== Metabolites in Parabacteroides distasonis NSP007 culture supernatant after 24 h growth in BHI medium, live versus heat-killed inoculum ==

Parabacteroides distasonis is an anaerobic gut commensal of the order Bacteroidales; this strain was isolated from human feces. Supplemented brain heart infusion broth was inoculated with either live or heat-killed bacteria and kept anaerobic at 37 °C for 24 h, then the cell-free supernatant was profiled by untargeted positive-mode LC-MS. Because the heat-killed culture cannot grow, differences reflect what the living bacterium takes up from or releases into the medium. The study proposes that nicotinic acid made by this bacterium acts on the niacin receptor GPR109a in the gut.

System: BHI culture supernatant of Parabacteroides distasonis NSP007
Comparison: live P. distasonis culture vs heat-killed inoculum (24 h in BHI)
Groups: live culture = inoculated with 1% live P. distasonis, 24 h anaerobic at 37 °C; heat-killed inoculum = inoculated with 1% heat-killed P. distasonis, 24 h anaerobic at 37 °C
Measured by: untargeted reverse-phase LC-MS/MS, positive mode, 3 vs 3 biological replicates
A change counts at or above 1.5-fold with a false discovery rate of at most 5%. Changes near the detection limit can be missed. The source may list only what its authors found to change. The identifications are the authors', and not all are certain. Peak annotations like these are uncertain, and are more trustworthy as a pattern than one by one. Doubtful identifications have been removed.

Of 23 compounds tested, 19 were higher and 3 lower in “live culture” than in “heat-killed inoculum”.

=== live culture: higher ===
Molecule,Fold,q
Pantothenic acid,8.7×,1e-07
Thymine,6.5×,5e-08
Deoxyinosine,5.8×,0.0003
Proline,5.2×,1e-07
Xanthosine,3.8×,5e-08
Dimethylglycine,3×,1e-05
N-Formylkynurenine,3×,5e-06
Nicotinic acid,2.1×,7e-05
Valine,2×,7e-06
Spermidine,1.9×,5e-06
Kynurenine,1.9×,2e-05
Hypoxanthine,1.8×,6e-05
Histidine,1.8×,7e-06
Arginine,1.7×,1e-05
Creatine,1.7×,7e-06
Choline,1.7×,9e-06
Tyrosine,1.5×,1e-05
Isoleucine,1.5×,1e-05

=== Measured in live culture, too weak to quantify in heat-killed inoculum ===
Name,Replicates detected
Agmatine,3/3

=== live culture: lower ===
Name,Fold,q
Adenine,5.6×,1e-06
Guanosine,2.7×,3e-06
Thymidine,2.1×,1e-05

Most compounds are higher in the live culture, including several free amino acids (proline, valine, isoleucine, histidine, arginine, tyrosine), which fits breakdown of the peptide-rich broth by a growing bacterium. Among nucleic-acid components, guanosine, thymidine and adenine are lower while thymine, deoxyinosine, hypoxanthine and xanthosine are higher, consistent with nucleosides and bases being taken up, cleaved and interconverted during growth. Agmatine was not detected in the heat-killed control; identifications come from an untargeted survey of a rich medium.